# Liver NAD+ metabolome after oral nicotinamide riboside versus nicotinamide in male C57BL/6J mice

Twelve-week-old male C57BL/6J mice received a single oral gavage of nicotinamide riboside chloride at 185 mg/kg or an equimolar dose of nicotinamide. Livers were freeze-clamped between 15 minutes and 12 hours later, with all animals killed at about 2 pm to avoid circadian effects, and the time points are pooled here. Both compounds are vitamin B3 forms: nicotinamide is salvaged through NAMPT to NMN, whereas nicotinamide riboside is phosphorylated directly to NMN by NR kinases.

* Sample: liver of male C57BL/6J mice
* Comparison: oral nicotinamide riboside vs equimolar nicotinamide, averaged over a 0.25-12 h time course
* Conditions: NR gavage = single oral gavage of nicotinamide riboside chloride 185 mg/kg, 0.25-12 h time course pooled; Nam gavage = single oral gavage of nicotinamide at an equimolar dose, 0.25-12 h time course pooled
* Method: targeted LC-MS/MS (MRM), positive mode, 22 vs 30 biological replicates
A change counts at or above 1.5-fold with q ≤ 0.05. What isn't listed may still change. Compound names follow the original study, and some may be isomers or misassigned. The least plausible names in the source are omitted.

Of 12 compounds tested, 1 was higher and none lower in “NR gavage” than in “Nam gavage”.

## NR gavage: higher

| Metabolite | Fold change | q |
| --- | --- | --- |
| Nicotinamide riboside | 6× | 3e-10 |

NR itself is higher after NR gavage than after nicotinamide gavage. Because time points from 15 minutes to 12 hours are averaged, differences confined to particular times may be diluted.